PE 16:0_22:5

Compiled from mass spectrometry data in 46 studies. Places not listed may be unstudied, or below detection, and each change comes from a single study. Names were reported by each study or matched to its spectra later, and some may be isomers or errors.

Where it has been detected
- blood plasma (Homo sapiens): 4 studies
- liver (Mus musculus): 4 studies
- heart (Mus musculus): 3 studies
- HCT116 cells (Homo sapiens): 2 studies
- blood serum (Homo sapiens): 2 studies
- liver (Aquarana catesbeiana): 1 study
- blood serum (Capra hircus): 1 study
- CHO-K1 cells (Cricetulus griseus): 1 study
- HEK293T cells (Homo sapiens): 1 study
- LIM1215 cells (Homo sapiens): 1 study
- NCI-H460 cells (Homo sapiens): 1 study
- HEC-1-B cells (Homo sapiens): 1 study
- N/TERT-1 cells (Homo sapiens): 1 study
- 786-O xenograft tumor (Homo sapiens with Mus musculus): 1 study
- in vitro-differentiated adipocytes (Homo sapiens): 1 study
- corpus callosum (Homo sapiens): 1 study
- PANC-1 cells (Homo sapiens): 1 study
- SW1990 cells (Homo sapiens): 1 study
- breast cancer cell lines (Homo sapiens): 1 study
- gastrocnemius muscle (Mus musculus): 1 study
- EO771 cells (Mus musculus): 1 study
- skin wound (Mus musculus): 1 study
- skin (Mus musculus): 1 study
- colon (Mus musculus): 1 study
- MC3T3-E1 cells (Mus musculus): 1 study
- brain (Mus musculus): 1 study
- testis (Mus musculus): 1 study
- megakaryocytes (Mus musculus): 1 study
- cerebral cortex (Mus musculus): 1 study
- retina (Mus musculus): 1 study
- colon contents (Mus musculus): 1 study
- colon contents (Mus musculus with Trichinella spiralis): 1 study
- blood serum (Rattus norvegicus): 1 study
- cardiomyocytes (Rattus norvegicus): 1 study
- CTX TNA2 cells (Rattus norvegicus): 1 study
- backfat (Sus scrofa): 1 study
- liver (Sus scrofa): 1 study

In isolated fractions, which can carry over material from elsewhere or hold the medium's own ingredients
- Huh7 cells, Golgi apparatus (Homo sapiens): 1 study

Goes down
- Trichinella spiralis infection (8 dpi) vs uninfected — colon contents of male C57BL/6 mice — 4.2-fold (n=6)
- SGMS1 knockout vs wild type — Golgi fractions isolated from human Huh7 hepatoma cells — 1.6-fold (n=5)
- methionine-choline deficient diet vs control diet — liver of mice — 1.7-fold (n=6)
- Triacsin C vs DMSO vehicle, both 7 days with thrombopoietin — megakaryocytes from bone marrow of C57BL/6J mice — 2-fold (n=3)